# Carboxymethylarginine

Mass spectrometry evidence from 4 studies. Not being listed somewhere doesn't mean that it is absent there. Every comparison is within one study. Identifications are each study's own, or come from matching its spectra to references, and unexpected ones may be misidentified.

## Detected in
• feces (Homo sapiens) [2 studies]
• urine (Homo sapiens) [1 study]
• meconium (Homo sapiens) [1 study]

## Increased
• urine (spot and 24-h) of adults in an inpatient feeding trial; ultra-processed diet vs unprocessed diet (2 weeks each, crossover): 1.9× (n=20)